## Fruit versus flower small molecules in Oldenlandia corymbosa

Oldenlandia corymbosa is a small Rubiaceae herb related to the medicinal O. diffusa. Fruits and flowers were collected at the same time from nursery-grown plants, with each sample pooled from six plants. Extracts were measured by targeted LC-MS/MS in positive-ion mode.

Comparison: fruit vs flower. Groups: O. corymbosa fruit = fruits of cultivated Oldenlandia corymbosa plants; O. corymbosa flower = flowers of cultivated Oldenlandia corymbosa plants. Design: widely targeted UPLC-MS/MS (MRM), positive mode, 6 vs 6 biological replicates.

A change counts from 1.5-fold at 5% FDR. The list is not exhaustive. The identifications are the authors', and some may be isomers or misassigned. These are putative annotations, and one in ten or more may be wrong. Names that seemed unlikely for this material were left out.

Of 32 compounds compared, 9 were higher and 11 lower in “O. corymbosa fruit” than in “O. corymbosa flower”.

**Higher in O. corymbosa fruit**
molecule,fold change
1-Hydroxy-2-methylanthraquinone (tentative),140x
1-Hydroxy-3-methoxyanthraquinone,23x
Scopoletin (tentative),5.5x
"4,5-Dicaffeoylquinic acid",4.7x
Caffeylscandoside,3.9x
Methylasperuloside,2.5x
Betaine,2.5x
Tyramine,1.9x

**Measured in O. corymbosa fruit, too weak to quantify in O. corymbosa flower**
molecule,replicates detected
"1,3-Dihydroxy-2-methoxymethyl-9,10-anthraquinone (tentative)",6/6

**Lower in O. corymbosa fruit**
molecule,fold change
Cyanidin 3-glucoside,16x
Putrescine,7.1x
N-Acetylputrescine,4.5x
Agmatine,4.5x
Luteolin 7-glucoside (tentative),4x
Acetoxypaederoside,3.8x
Pipecolic acid,2.7x
Neochlorogenic acid,2.2x
2-Aminoadipic acid,2.1x
Benzoic acid,1.8x
Dehydroscandoside,1.5x

Anthraquinones rise sharply in fruits, with 1-hydroxy-2-methylanthraquinone 135-fold higher, and 1,3-dihydroxy-2-methoxymethyl-anthraquinone was detected only in fruits. Flowers retain more cyanidin 3-glucoside (16-fold) and more of the polyamines putrescine, agmatine and N-acetylputrescine.